# 4-Acetamidobutanoic acid

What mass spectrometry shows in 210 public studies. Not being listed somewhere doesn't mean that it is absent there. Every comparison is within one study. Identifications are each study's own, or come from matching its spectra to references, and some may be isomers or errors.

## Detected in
- blood plasma (Homo sapiens)  23 studies
- feces (Mus musculus)  22 studies
- blood serum (Homo sapiens)  17 studies
- feces (Homo sapiens)  14 studies
- liver (Mus musculus)  12 studies
- urine (Homo sapiens)  10 studies
- blood serum (Mus musculus)  10 studies
- cecal contents (Mus musculus)  9 studies
- blood plasma (Mus musculus)  6 studies
- blood serum (Rattus norvegicus)  4 studies
- blood serum (Sus scrofa)  4 studies
- blood serum (Bos taurus)  3 studies
- blood plasma (Bos taurus)  3 studies
- cecal contents (Gallus gallus)  3 studies
- colon contents (Mus musculus)  3 studies
- cecal contents (Rattus norvegicus)  3 studies
- feces (Bos taurus)  2 studies
- head (Drosophila melanogaster)  2 studies
- saliva (Homo sapiens)  2 studies
- cerebrospinal fluid (Homo sapiens)  2 studies
- feces (Sus scrofa)  2 studies
- leaf (Amaranthus caudatus)  1 study
- leaf (Amaranthus hypochondriacus)  1 study
- jejunal contents (Anas platyrhynchos)  1 study
- brain (Bombus terrestris)  1 study
- whole larva (Bombyx mori)  1 study
- colostrum (Bos taurus)  1 study
- rumen fluid (Bos taurus)  1 study
- milk (Bos taurus)  1 study
- blood plasma (Capra hircus)  1 study
- rectal contents (Capra hircus)  1 study
- blood serum (Capra hircus)  1 study
- intestinal contents (Cyprinus carpio)  1 study
- intestine (Eleutheronema tetradactylum)  1 study
- feces (Felis catus)  1 study
- intestinal contents (Gallus gallus)  1 study
- liver (Gallus gallus)  1 study
- subcutaneous adipose tissue (Gallus gallus domesticus)  1 study
- HEK293 cells (Homo sapiens)  1 study
- nasal cavity (Homo sapiens)  1 study
- liver (Homo sapiens)  1 study
- colorectal tumor (Homo sapiens)  1 study
- vagina (Homo sapiens)  1 study
- dried blood spot (Homo sapiens)  1 study
- seminal plasma (Homo sapiens)  1 study
- kidney (Homo sapiens)  1 study
- bronchial epithelial lining fluid (Homo sapiens)  1 study
- nasal lavage fluid (Homo sapiens)  1 study
- sputum (Homo sapiens)  1 study
- Ramos cells (Homo sapiens)  1 study
- B cells (Homo sapiens with Human gammaherpesvirus 4)  1 study
- breast milk (Homo sapiens)  1 study
- PC-3M cells (Homo sapiens)  1 study
- patient-derived xenograft tumor (Homo sapiens with Mus musculus)  1 study
- breast tumor (Homo sapiens)  1 study
- HepaRG cells (Homo sapiens)  1 study
- oropharynx (Homo sapiens)  1 study
- semen (Homo sapiens)  1 study
- MCF-7 cells (Homo sapiens)  1 study
- MDA-MB-231 cells (Homo sapiens)  1 study
- glioblastoma xenograft (Homo sapiens with Mus musculus)  1 study
- Panc 10.05 cells (Homo sapiens)  1 study
- seed (Medicago truncatula)  1 study
- intestinal contents (Micropterus salmoides)  1 study
- hippocampus (Mus musculus)  1 study
- duodenal contents (Mus musculus)  1 study
- jejunal contents (Mus musculus)  1 study
- ileal contents (Mus musculus)  1 study
- feces (Mus musculus with Romboutsia ilealis)  1 study
- feces (Mus musculus with Rhizopus microsporus)  1 study
- jejunum (Mus musculus)  1 study
- colonic contents (Mus musculus)  1 study
- stomach (Mus musculus)  1 study
- placenta (Mus musculus)  1 study
- fetal serum (Mus musculus)  1 study
- cerebral cortex (Mus musculus)  1 study
- embryonic fibroblasts (Mus musculus)  1 study
- bone marrow-derived macrophages (Mus musculus)  1 study
- striatum (Mus musculus)  1 study
- brain (Mus musculus)  1 study
- blood serum (Oreochromis niloticus)  1 study
- grain (Oryza sativa)  1 study
- blood serum (Ovis aries)  1 study
- feces (Panthera tigris altaica)  1 study
- hemolymph (Plagiodera versicolora)  1 study
- feces (Rattus norvegicus)  1 study
- liver (Rattus norvegicus)  1 study
- urine (Rattus norvegicus)  1 study
- hepatocytes (Rattus norvegicus)  1 study
- blood plasma (Rattus norvegicus)  1 study
- liver (Silurus meridionalis)  1 study
- intestinal contents (Siniperca chuatsi)  1 study
- blood plasma (Sus scrofa)  1 study
- cervix (Sus scrofa)  1 study
- endometrium (Sus scrofa)  1 study
- colon contents (Sus scrofa)  1 study
- placenta (Sus scrofa)  1 study
- heart (Sus scrofa)  1 study
- feces (Taeniopygia guttata)  1 study
- leaf (Vitis vinifera)  1 study
- compost (microbial community)  1 study
- fermented vegetable (microbial community with Brassica napus with Allium chrysanthum)  1 study
- supragingival dental plaque (microbial community with Homo sapiens)  1 study

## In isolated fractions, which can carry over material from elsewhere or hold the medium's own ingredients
- cultured cells, culture medium (Gardnerella vaginalis)  1 study
- urine, extracellular vesicles (Homo sapiens)  1 study
- Ect1/E6E7 cells, culture medium (Homo sapiens)  1 study
- Ect1/E6E7 cells, culture medium (Homo sapiens with Lactobacillus crispatus)  1 study
- End1/E6E7 cells, culture medium (Homo sapiens with Lactobacillus crispatus)  1 study
- VK2/E6E7 cells, culture medium (Homo sapiens with Lactobacillus crispatus)  1 study
- HepG2 cells, culture medium (Homo sapiens)  1 study
- HepaRG cells, culture medium (Homo sapiens)  1 study
- hepatocytes, culture medium (Homo sapiens)  1 study
- cultured cells, culture medium (Lactobacillus crispatus)  1 study
- MSIE cells, culture medium (Mus musculus)  1 study
- hepatocytes, culture medium (Rattus norvegicus)  1 study
- cultured cells, culture medium (Streptomyces sp. HU2014)  1 study

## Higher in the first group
- total flavonoids of Rhizoma Drynariae (67.5 mg/kg/d) vs untreated, both ovariectomized — blood serum of female Sprague-Dawley rats — 2-fold (n=8)
- chronic kidney disease vs healthy — human serum — 16-fold (n=9)
- critical vs asymptomatic COVID-19 — serum of adult COVID-19 patients without major comorbidities — 2.5-fold (n=5)
- fatal vs asymptomatic COVID-19 — serum of adult COVID-19 patients without major comorbidities — 1.6-fold (n=16)
- fermentation day 5 vs day 0 — Huang Suan fermented vegetable made from young rapeseed pods and Allium chrysanthum — 2.5-fold (n=3)
- fermentation day 10 vs day 0 — Huang Suan fermented vegetable made from young rapeseed pods and Allium chrysanthum — 2.2-fold (n=3)
- fermentation day 15 vs day 0 — Huang Suan fermented vegetable made from young rapeseed pods and Allium chrysanthum — 2-fold (n=3)
- fermentation day 20 vs day 0 — Huang Suan fermented vegetable made from young rapeseed pods and Allium chrysanthum — 2-fold (n=3)
- cultivar Emerald Tassels vs Coral Fountain — leaves of 2-month-old greenhouse-grown Amaranthus caudatus plants — 2.1-fold (n=3)
- cultivar Hopi Red Dye vs Golden Giant — leaves of 2-month-old greenhouse-grown Amaranthus cruentus plants — 5.8-fold (n=3)
- esca scorched leaves vs healthy vines — leaves of field-grown Vitis vinifera 'Malvasia Fina' vines — 2-fold (n=6)
- esca scorched vs chlorotic leaves — leaves of field-grown Vitis vinifera 'Malvasia Fina' vines — 2.2-fold (n=6)
- KMT9α siRNA knockdown vs control siRNA (72 h) — human PC-3M prostate cancer cells — 3.9-fold (n=6)

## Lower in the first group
- control purified diet vs chow, at baseline (0 h) — blood serum of mice — 2-fold (n=5)
- DSS-induced colitis vs untreated control — feces of adult C57BL/6J mice — 3.4-fold (n=8)
- high-fat diet vs control diet — feces of mice — 7.3-fold (n=3)
- Ace2 knockout vs wild type — liver of C57BL/6J mice — 1.7-fold (n=5)
- high-fat diet vs control diet — liver of mice — 2-fold (n=3)
- IACS-010759 vs untreated, IACS-responsive PDX — xenografts in Swiss nude mice of an IACS-010759-responsive patient-derived ER+ breast cancer bone metastasis model — 2.3-fold (n=5)
- dental caries vs caries-free — saliva of human college students — 51-fold (n=100)
- gastric epithelial Odc knockout vs wild type — gastric tissue of male C57BL/6 mice — 14-fold (n=4)